Grain metabolites of black versus red Asian rice (Oryza sativa) varieties

Unmilled grains of black- and red-pericarp rice varieties from across Asia were compared by untargeted liquid chromatography–mass spectrometry. Black rice accumulates anthocyanins such as cyanidin glycosides, while red rice accumulates proanthocyanidins made from flavan-3-ols like catechin and epicatechin. Both pigments come from the flavonoid branch of phenylpropanoid metabolism.

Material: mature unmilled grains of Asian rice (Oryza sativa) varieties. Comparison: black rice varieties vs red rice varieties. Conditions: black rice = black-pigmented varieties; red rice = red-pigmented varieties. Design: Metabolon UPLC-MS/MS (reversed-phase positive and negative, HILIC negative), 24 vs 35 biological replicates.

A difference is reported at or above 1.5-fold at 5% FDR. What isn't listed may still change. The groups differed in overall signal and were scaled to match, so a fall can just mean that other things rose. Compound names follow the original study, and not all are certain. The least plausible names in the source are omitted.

Of 467 compounds tested, 91 were higher and 23 lower in “black rice” than in “red rice”.

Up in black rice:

| molecule | fold |
| --- | --- |
| Cyanidin galactoside | 850x |
| Isoquercitrin | 64x |
| Isocitric lactone | 40x |
| Eriodictyol | 32x |
| Vanillic acid | 25x |
| Protocatechuic acid 3-glucoside | 25x |
| 2-Hydroxyeicosanoic acid (tentative) | 22x |
| MGMG 18:2 (tentative) | 19x |
| MG 18:2 | 19x |
| 2,4,6-Trihydroxybenzoic acid | 18x |
| 2-Hydroxybehenic acid | 16x |
| LPG 18:0 | 15x |
| MG 14:0 | 15x |
| LPC 16:0 (tentative) | 14x |
| Isocitric acid | 14x |
| MG 18:1 | 13x |
| MGMG 16:0 (tentative) | 13x |
| MG 18:3 | 10x |
| FA 20:1 | 9.3x |
| Coumaroylquinic acid | 9.1x |
| FA 20:2 | 8.7x |
| MG 16:0 | 7.8x |
| Pheophytin a | 7.4x |
| Chrysoeriol | 7.3x |
| DGMG 16:0 (tentative) | 6.7x |
| Oleic acid or Vaccenic acid | 6.3x |
| 2-Hydroxystearic acid | 6.2x |
| Pheophorbide A | 5.6x |
| Behenic acid (tentative) | 5.4x |
| DGMG 18:2 (tentative) | 5x |
| 2-Hydroxypalmitic acid | 4.8x |
| Carotene diol | 4.7x |
| Acetylcholine | 4.4x |
| Taxifolin | 4.1x |
| Tyramine | 4.1x |
| Azelaic acid | 3.7x |
| Luteolin | 3.6x |
| Glucose | 3.4x |
| Trehalose | 3.3x |
| 3-Hydroxyoctanoic acid | 3.3x |
| Tryptamine | 3.2x |
| Leu-Gly | 3.2x |
| Feruloylquinic acid | 3.1x |
| Phosphocholine | 3x |
| 13-HODE or 9-HODE | 2.8x |
| Dihydroferulic acid | 2.8x |
| 2-Keto-gluconic acid | 2.8x |
| 5'-Deoxy-5'-(methylsulfinyl)adenosine | 2.7x |
| Protocatechuic acid | 2.6x |
| Val-Leu | 2.6x |
| Arachidic acid | 2.5x |
| Sebacic acid | 2.5x |
| Quinic acid | 2.5x |
| Palmitic acid | 2.4x |
| Desaminotyrosine | 2.3x |
| Arabitol or Xylitol | 2.3x |
| Octadecenedioic acid | 2.3x |
| Caproic acid | 2.3x |
| 9,10-DiHOME | 2.2x |
| 12,13-DiHOME | 2.2x |
| 2-Hydroxycaproic acid | 2.2x |
| 3-Hydroxyhexanoic acid | 2.2x |
| LPI 18:1 | 2.2x |
| 2'-O-Methyladenosine | 2x |
| MGDG 16:0_18:2 (tentative) | 1.9x |
| Heme | 1.9x |
| N-Acetylcadaverine | 1.9x |
| Myristic acid | 1.8x |
| Cer 18:1;O2/16:0 | 1.8x |
| Stachydrine | 1.8x |
| Linoleic acid | 1.8x |
| Gly-Val | 1.8x |
| 4-Hydroxyphenyllactic acid | 1.7x |
| 2-Isopropylmalic acid | 1.7x |
| Choline | 1.7x |
| Glutamine | 1.6x |
| 3-Hydroxyisovaleric acid | 1.6x |
| Malonic acid | 1.6x |
| Undecanedioic acid | 1.6x |
| Maleic acid | 1.6x |
| Syringic acid | 1.6x |
| Deoxycytidine | 1.6x |
| Galactosylglycerol | 1.6x |
| Isoorientin | 1.6x |
| 5'-Methylthioadenosine | 1.6x |
| Suberic acid | 1.6x |
| Phytosphingosine | 1.5x |
| Thiamine | 1.5x |
| Naringenin | 1.5x |
| LPE 18:0 | 1.5x |

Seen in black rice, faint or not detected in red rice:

| name | replicates detected |
| --- | --- |
| Apigenin 7-glucoside | 23/24 |

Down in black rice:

| metabolite | fold |
| --- | --- |
| Catechin | 32x |
| 3,4-Dihydroxybenzaldehyde | 9.3x |
| 4-Methyl-5-thiazoleethanol | 3.2x |
| Carnitine | 2.8x |
| Spermidine | 2.6x |
| LPC 18:3 (tentative) | 2.4x |
| LPE 18:2 (tentative) | 2.3x |
| Kynurenic acid | 2.2x |
| Orotic acid | 2x |
| LPC 18:2 | 1.8x |
| Epicatechin | 1.7x |
| trans-4-Hydroxyproline | 1.7x |
| Pterin | 1.7x |
| 7-Methylguanine | 1.7x |
| Xanthurenic acid | 1.7x |
| Oxindole-3-acetic acid | 1.6x |
| Pantoic acid | 1.6x |
| 2-Oxoglutaric acid | 1.6x |
| N-Acetylisoleucine | 1.6x |
| 5-Methyluridine | 1.5x |
| 2-Hydroxyisocaproic acid | 1.5x |
| Stachyose | 1.5x |
| Salicylic acid | 1.5x |

Cyanidin galactoside is by far the largest increase in black rice, together with isoquercitrin, eriodictyol and protocatechuic acid 3-glucoside. Catechin and epicatechin are higher in red rice, in keeping with its proanthocyanidin pigments. Black rice also has higher levels of monoacylglycerols, free and 2-hydroxy fatty acids and some lysophospholipids such as LPC 16:0 and LPG 18:0, whereas LPC 18:2, LPC 18:3 and LPE 18:2 are lower.